== Metabolites detected in soybean roots by positive-mode reverse-phase LC-MS ==

Soybean (Glycine max) seedling roots were grown either in control conditions or with 10 mg/L of the veterinary antibiotic tetracycline for 7 days. They were then extracted in cold methanol and analysed by untargeted reverse-phase LC-MS in positive ion mode. Tetracycline is an environmental contaminant from livestock manure that can impair root growth in crops. This page lists the compounds annotated across both conditions together, without amounts.

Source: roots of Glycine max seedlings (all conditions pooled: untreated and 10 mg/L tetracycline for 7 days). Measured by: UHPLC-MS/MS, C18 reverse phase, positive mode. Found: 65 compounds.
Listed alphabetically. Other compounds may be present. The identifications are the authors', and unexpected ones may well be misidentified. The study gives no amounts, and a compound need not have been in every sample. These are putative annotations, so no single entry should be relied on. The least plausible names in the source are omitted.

- 2-Aminoadipic acid
- 2-Oxoglutaric acid
- 5'-Methylthioadenosine
- Adenosine
- Ala-Gln
- Ala-Ile
- Ala-Tyr
- Allantoic acid
- Arginine
- Asparagine
- Aspartic acid
- Choline
- Citramalic acid
- CMP
- Coumestrol
- Cytidine
- Deoxyadenosine
- Deoxycytidine
- Deoxyguanosine
- FMN
- Formononetin
- GABA
- Genistein
- Glu-Gln
- Glutamine
- Gly-Leu
- Gly-Phe
- Gly-Pro
- GMP
- Guanine
- Histidine
- Hypoxanthine
- Indole-3-acetic acid
- Inosine
- Isoleucine
- Isoliquiritigenin
- Leu-Ala
- Leu-Pro
- LPC 18:0
- LPC 18:3
- Lysine
- Malic acid
- Maltose
- Methionine
- Methionine sulfoxide
- MG 16:0
- MG 18:3
- Nicotinamide
- Pantothenic acid
- Phenylalanine
- Phosphocholine
- Phosphoethanolamine
- Phytosphingosine
- Riboflavin
- S-Adenosylmethionine
- Serine
- Spermidine
- Threonine
- Trigonelline
- Tryptophan
- Tyrosine
- UMP
- Uracil
- Valine
- Xanthine

Positive mode captures many amino acids, dipeptides, nucleosides and nucleobases, together with polyamines (spermidine), choline and phosphocholine, and the cofactors riboflavin and FMN. Isoflavonoids typical of legumes appear, including genistein, formononetin and coumestrol.